Metabolites identified in vaginal secretions of HPV-positive women with cervical squamous intraepithelial lesions (HILIC, negative ion mode)

Secretions from the vaginal fornix of HPV-positive women diagnosed with low-grade or high-grade squamous intraepithelial lesions were collected on brushes into cold methanol. The extracts were analysed by untargeted hydrophilic-interaction liquid chromatography with tandem mass spectrometry in negative ion mode. Such lesions are precursors of cervical cancer, and the vaginal microbiota is thought to shape the local chemical environment. This list pools all women and gives only the names of identified compounds, without amounts.

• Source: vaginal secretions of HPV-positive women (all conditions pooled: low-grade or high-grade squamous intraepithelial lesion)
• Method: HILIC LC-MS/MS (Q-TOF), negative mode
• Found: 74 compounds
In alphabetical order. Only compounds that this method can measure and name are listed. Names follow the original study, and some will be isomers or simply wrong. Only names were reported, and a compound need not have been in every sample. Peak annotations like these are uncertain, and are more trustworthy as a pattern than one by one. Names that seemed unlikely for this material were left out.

• 1,7-Dimethyluric acid
• 1-Methyluric acid
• 4-Hydroxybenzoic acid
• 4-Hydroxyphenyllactic acid
• 6-Phosphogluconic acid
• ADMA
• ADP-ribose
• Ala-Glu
• Allantoin
• AMP
• Arachidonic acid
• Arginine
• Asparagine
• Aspartic acid
• CDP-choline
• CDP-ethanolamine
• Cholesterol sulfate
• Citric acid
• Citrulline
• CMP
• Creatine
• Cystine
• Cytidine
• Dihydroxyacetone phosphate
• EPA
• Fructose 6-phosphate
• Gluconic acid
• Glucosamine 6-phosphate
• Glutathione
• Glutathione disulfide
• Glyceric acid
• Glycerol 3-phosphate
• Guanine
• Guanosine
• Hippuric acid
• Histidine
• Hypotaurine
• Hypoxanthine
• Indolelactic acid
• Inosine
• Isoleucine
• Lactic acid
• Mannitol
• Methionine sulfoxide
• myo-Inositol
• N-Acetylgalactosamine
• N-Acetylglucosamine
• N-Acetylglutamic acid
• N-Acetylneuraminic acid
• N2-Acetylornithine
• NAD+
• Ornithine
• Orotic acid
• Palmitic acid
• Pantothenic acid
• Phenylacetylglutamine
• Phenylalanine
• Phenyllactic acid
• Phosphoethanolamine
• Pseudouridine
• Pyroglutamic acid
• S-Adenosylhomocysteine
• Serine
• Taurine
• Threonine
• Tryptophan
• UDP-N-acetylglucosamine
• UMP
• Uric acid
• Uridine
• Urocanic acid
• Valine
• Xanthine
• Xanthosine

The identifications span amino acids, nucleotides and nucleosides, glycolytic and pentose-phosphate intermediates, glutathione in reduced and oxidized forms, and lactic acid, which is the main fermentation product of vaginal lactobacilli. Caffeine breakdown products such as 1,7-dimethyluric acid and 1-methyluric acid point to diet. Hippuric acid and phenylacetylglutamine are typically urinary compounds and may come from the circulation or from traces of urine.